Metabolites identified in cell-free hemolymph of the Hawaiian bobtail squid Euprymna scolopes

Hemolymph was drawn from the cephalic artery of adult Hawaiian bobtail squid, a cephalopod with a closed circulatory system. The animals were reared either with their natural light-organ symbiont, the bacterium Vibrio fischeri, or without it (aposymbiotic), and males and females were sampled at three times across the light-dark cycle. Hemocytes were spun out, and the cell-free fluid was extracted with cold methanol and analysed by gas chromatography-mass spectrometry after chemical derivatization. This list pools all of these conditions.

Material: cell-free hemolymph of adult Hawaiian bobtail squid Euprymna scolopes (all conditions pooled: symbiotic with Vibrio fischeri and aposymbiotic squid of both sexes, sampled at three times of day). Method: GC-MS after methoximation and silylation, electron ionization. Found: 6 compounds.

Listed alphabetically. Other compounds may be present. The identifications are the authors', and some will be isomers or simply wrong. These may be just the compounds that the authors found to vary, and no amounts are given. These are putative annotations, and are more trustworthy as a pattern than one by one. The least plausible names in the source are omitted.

- FA 18:1
- Glucose
- Ribose
- Serine
- Threonine
- Valine

The identified names are mostly common central metabolites: three amino acids (serine, threonine and valine), two sugars (glucose and ribose) and one monounsaturated 18-carbon fatty acid. No amounts are given, so the list shows only which compounds were named and says nothing about their relative levels.